Metabolite changes in blackcurrant berries (cv. Narve Viking) ripened at 12 °C versus 18 °C under natural long days, negative ion mode

Potted blackcurrant plants were kept in a phytotron at constant 12 °C or 18 °C under natural long days (about 18 h) during the last three weeks of berry ripening. Ripe berries were profiled by untargeted liquid chromatography–mass spectrometry in negative ion mode, with annotations largely putative, from accurate mass.

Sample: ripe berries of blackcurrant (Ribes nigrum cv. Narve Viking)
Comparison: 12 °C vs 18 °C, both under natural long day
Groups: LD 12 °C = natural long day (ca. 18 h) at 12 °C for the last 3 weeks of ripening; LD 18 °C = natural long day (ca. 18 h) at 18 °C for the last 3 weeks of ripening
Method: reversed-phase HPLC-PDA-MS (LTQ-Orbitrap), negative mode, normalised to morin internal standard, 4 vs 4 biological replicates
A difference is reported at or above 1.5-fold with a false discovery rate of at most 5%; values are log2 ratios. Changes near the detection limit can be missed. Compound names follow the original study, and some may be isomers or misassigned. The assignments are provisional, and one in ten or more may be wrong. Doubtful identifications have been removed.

Of 43 compounds compared, none was higher and 3 lower in “LD 12 °C” than in “LD 18 °C”.

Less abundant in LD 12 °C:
{"compound": "Cyanidin coumaroyl glucoside", "log2_ratio": -0.8, "replicates_agreeing": "4/4"}
{"compound": "Coumaroylquinic acid", "log2_ratio": -0.6, "replicates_agreeing": "4/4"}
{"compound": "Isorhamnetin 3-O-glucoside", "log2_ratio": -0.6, "replicates_agreeing": "4/4"}

A few compounds differ, all lower at the cooler temperature and all modestly so. They include an acylated anthocyanin (cyanidin coumaroyl glucoside), a hydroxycinnamoyl quinate and a flavonol glucoside.